Root metabolite levels in Arabidopsis thaliana wild type, hairy gl2 and hairless rsl2 rsl4 mutants

Roots of soil-grown Arabidopsis thaliana were compared across three genotypes that differ in root hair density. Wild-type Col-0 was compared with gl2 and rsl2 rsl4 mutants. GLABRA2 is a transcription factor that suppresses hair formation in non-hair epidermal cells, so gl2 roots are hairier; RSL2 and RSL4 are bHLH transcription factors needed for root hair growth, so the double mutant is nearly hairless. Washed roots were extracted with aqueous methanol and profiled by untargeted negative-mode LC-MS.

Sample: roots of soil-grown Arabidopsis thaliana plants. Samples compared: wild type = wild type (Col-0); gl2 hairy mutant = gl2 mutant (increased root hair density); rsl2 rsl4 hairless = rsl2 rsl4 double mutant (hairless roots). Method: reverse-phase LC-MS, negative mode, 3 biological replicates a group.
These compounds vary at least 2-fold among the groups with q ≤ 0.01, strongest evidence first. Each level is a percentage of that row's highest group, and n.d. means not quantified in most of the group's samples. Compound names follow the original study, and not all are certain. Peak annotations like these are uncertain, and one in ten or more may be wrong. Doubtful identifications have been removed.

compound	wild type	gl2 hairy mutant	rsl2 rsl4 hairless
Kaempferol 3-O-glucoside-7-O-rhamnoside	38	20	100
Lariciresinol	100	71	24
FA 16:1	100	27	89
Glucoalyssin	68	100	21
Pro-Tyr	42	30	100
Homogentisic acid	69	100	26
Glucoerucin	67	100	35

The methionine-derived glucosinolates glucoalyssin and glucoerucin, and homogentisic acid, follow the hair-density order. They are highest in gl2 and lowest in the hairless double mutant. By contrast, the lignan lariciresinol peaks in wild type, and a kaempferol glucoside-rhamnoside peaks in the hairless mutant. Because the roots came from soil, some signals may reflect root-associated microbes or differences in retained rhizosphere material.